Serum metabolites in postmenopausal women using estrogen-only hormone therapy compared with nonusers

Serum from postmenopausal women in a US nutrition cohort was profiled by untargeted liquid chromatography–mass spectrometry. Women currently taking estrogen alone were compared with women taking no postmenopausal hormones. Estrogen-only therapy is generally prescribed to women without a uterus, and estrone sulfate is the most abundant circulating estrogen conjugate. This is an observational comparison, so users and nonusers may also differ in health, diet and other habits.

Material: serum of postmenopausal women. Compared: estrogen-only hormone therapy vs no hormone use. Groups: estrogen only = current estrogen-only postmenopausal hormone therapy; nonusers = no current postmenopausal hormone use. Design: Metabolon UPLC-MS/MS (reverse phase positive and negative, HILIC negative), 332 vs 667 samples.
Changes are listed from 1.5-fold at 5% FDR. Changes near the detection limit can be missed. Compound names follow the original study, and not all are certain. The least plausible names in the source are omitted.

Of 710 compounds compared, 10 were higher and 4 lower in “estrogen only” than in “nonusers”.

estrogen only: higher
Estrone sulfate: 2.8×, 222/253 agree, q=4e-10; Pipecolic acid: 1.8×, 281/332 agree, q=1e-30; PE 16:0_18:1: 1.7×, 290/332 agree, q=1e-30; DG 16:0_20:4 (tentative): 1.7×, 253/326 agree, q=2e-23; His-Ala: 1.6×, 237/322 agree, q=1e-24; MG 16:1 (tentative): 1.6×, 249/332 agree, q=5e-24; PE 16:0_18:2: 1.6×, 285/332 agree, q=1e-30; DG 16:0_22:6 (tentative): 1.5×, 187/244 agree, q=6e-14; 1-Methylnicotinamide: 1.5×, 237/332 agree, q=5e-14; DG 14:0_18:1 or DG 16:0_16:1 (tentative): 1.5×, 158/212 agree, q=6e-12.

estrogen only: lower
N-Acetylkynurenine: 1.6×, 199/248 agree, q=6e-25; 5alpha-Pregnane-3beta,20alpha-diol monosulfate: 1.6×, 219/285 agree, q=3e-20; 21-Hydroxypregnenolone disulfate: 1.6×, 239/325 agree, q=2e-23; Pregnane steroid monosulfate (tentative): 1.5×, 261/332 agree, q=1e-25.

Estrone sulfate shows the largest increase, consistent with estrogen intake. Several pregnane steroid sulfates, which circulate mainly as adrenal-derived conjugates after menopause, are lower in users. Other increases include pipecolic acid, 1-methylnicotinamide, two phosphatidylethanolamines and several diacylglycerols, all with modest folds.